== Intracellular metabolites of Staphylococcus aureus after sub-inhibitory β-eudesmol versus DMSO vehicle (HILIC LC-MS, negative ion mode) ==

β-Eudesmol is a sesquiterpenoid alcohol found in the essential oils of several medicinal plants and has antibacterial activity. Mid-exponential Staphylococcus aureus ATCC 13565 cultures in tryptic soy broth were exposed for 2 h to half the minimal inhibitory concentration (3.9 µg/mL) or to the 2% DMSO vehicle. The washed cells were extracted with cold methanol, and the polar metabolites were measured in negative ion mode.

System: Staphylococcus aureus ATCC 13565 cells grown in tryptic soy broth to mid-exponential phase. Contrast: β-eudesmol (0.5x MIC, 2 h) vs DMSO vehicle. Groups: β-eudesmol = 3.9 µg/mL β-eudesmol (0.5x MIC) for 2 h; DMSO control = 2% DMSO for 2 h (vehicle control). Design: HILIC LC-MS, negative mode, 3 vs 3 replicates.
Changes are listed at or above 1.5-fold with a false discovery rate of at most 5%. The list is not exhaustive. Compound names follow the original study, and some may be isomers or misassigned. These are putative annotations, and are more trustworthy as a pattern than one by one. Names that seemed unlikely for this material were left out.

Of 68 compounds compared, none was higher and 3 lower in “β-eudesmol” than in “DMSO control”.

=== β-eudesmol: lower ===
metabolite	fold
Carbamoylaspartic acid	1.6x
Pro-Phe	1.5x
Leu-Asn	1.5x

Three metabolites passed the test, each shifted by less than twofold. They were lower after treatment. One is carbamoylaspartic acid, an early intermediate of de novo pyrimidine synthesis, and the others are two dipeptides.